Targeted metabolite panel of mouse liver sampled around the clock

Livers were taken from young adult male C57BL/6 mice kept in constant darkness after entrainment to a light–dark cycle. Animals were killed every hour across two days, so the pooled samples span all phases of the circadian day. Polar metabolites were measured with a targeted LC-MS/MS panel of predefined mass transitions, so only compounds on that panel could be detected.

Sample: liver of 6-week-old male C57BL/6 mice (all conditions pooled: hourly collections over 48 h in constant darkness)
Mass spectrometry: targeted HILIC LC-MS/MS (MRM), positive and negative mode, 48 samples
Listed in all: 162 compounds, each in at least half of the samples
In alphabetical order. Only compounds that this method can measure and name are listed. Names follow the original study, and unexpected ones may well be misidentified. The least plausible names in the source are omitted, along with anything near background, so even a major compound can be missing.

1-Methylnicotinamide; 2-Aminoadipic acid; 2-Hydroxyglutaric acid; 2-Hydroxyisocaproic acid; 2-Oxoglutaric acid; 3-Hydroxybutyric acid; 3-Ureidopropionic acid; 4-Pyridoxic acid: detected in 47 of 48; 5'-Methylthioadenosine; 5-Aminolevulinic acid; 6-Phosphogluconic acid; Acetoacetic acid; Acetyl-CoA; Acetylcholine; Acetylglycine or Guanidoacetic acid; Acetylserine; Aconitic acid; Adenine; Adenosine; ADP.
Alanine; Allantoin; Aminobenzoic acid or Trigonelline; AMP; Arginine; Argininosuccinic acid; Ascorbic acid: detected in 47 of 48; Asparagine; Aspartic acid; ATP; Betaine; Betaine aldehyde; cAMP; CAR 10:0: detected in 25 of 48; CAR 18:0: detected in 45 of 48; CAR 2:0; CAR 3:0; CAR 4:0; CAR 4:0;O; CAR 6:0.
CAR 8:0; Carbamoyl phosphate; Carnitine; CDP-choline; Choline; Citric acid; Citrulline; CMP; Coenzyme A; Creatine; Creatinine; Cystathionine; Cytidine; dAMP: detected in 38 of 48; Deoxyguanosine: detected in 43 of 48; Deoxyinosine; Deoxyribose phosphate: detected in 33 of 48; dGMP: detected in 44 of 48; Dihydroorotic acid: detected in 37 of 48; Dimethylarginine.
Dimethylglycine; Diphosphoglyceric acid: detected in 47 of 48; Disaccharide; dTMP: detected in 37 of 48; dUMP; Erythrose 4-phosphate; Ethanolamine; FAD; FMN: detected in 47 of 48; Folic acid: detected in 28 of 48; Fructose; Fumaric acid; GABA; GDP; Gluconic acid; Glucose; Glutamic acid; Glutamine; Glutathione; Glutathione disulfide.
Glycerophosphocholine; Glycine; Glyoxylic acid; Guanine; Guanosine; Hexosamine; Hexose phosphate; Histidine; Hydroxyphenylpyruvic acid; Hydroxyproline; Hypoxanthine; Imidazoleacetic acid; Indole; Inosine; Inositol; Isocitric acid; Kynurenine; Lactic acid; Leucine or Isoleucine; Lysine.
Malic acid; Methionine; Methionine sulfoxide; Methyladenosine; Methylguanosine; Methylhistidine; myo-Inositol; N-Acetylglutamine; N-Acetylhexosamine; N-Acetylhexosamine phosphate; N-Acetylornithine: detected in 37 of 48; N2-Acetyllysine; N6-Acetyllysine; NAD+; NADH; NADP+; NADPH: detected in 46 of 48; Nicotinamide; Nicotinamide N-oxide: detected in 47 of 48; Nicotinamide riboside.
Nicotinic acid; Ornithine; Orotic acid; Oxalic acid; Oxaloacetic acid; Pantothenic acid; Phenylalanine; Phenyllactic acid; Phosphocholine; Phosphoenolpyruvic acid; Phosphoglyceric acid; Proline; PRPP: detected in 42 of 48; Pyruvic acid; Quinolinic acid: detected in 32 of 48; Riboflavin; Ribulose 5-phosphate; S-Adenosylhomocysteine; S-Adenosylmethionine; Sedoheptulose 1,7-bisphosphate: detected in 40 of 48.
Sedoheptulose phosphate; Serine; Serotonin; Succinic acid; Taurine; Thiamine; Thiamine pyrophosphate; Threonine; Thymidine; Tryptophan; Tyrosine; UDP; UDP-glucose; UDP-glucuronic acid; UDP-N-acetylhexosamine; UMP; Uracil; Urea; Uric acid; Uridine.
Valine; Xanthine.

The full urea cycle is represented, from carbamoyl phosphate through citrulline, argininosuccinate, arginine and ornithine to urea, as expected for hepatocytes. The methionine and one-carbon pathway also appears in depth, with S-adenosylmethionine, S-adenosylhomocysteine, 5'-methylthioadenosine, betaine and dimethylglycine, alongside NAD+, NADH, NADP+ and NADPH and their precursors. Liver holds blood, so compounds such as serotonin may partly come from circulating platelets and plasma.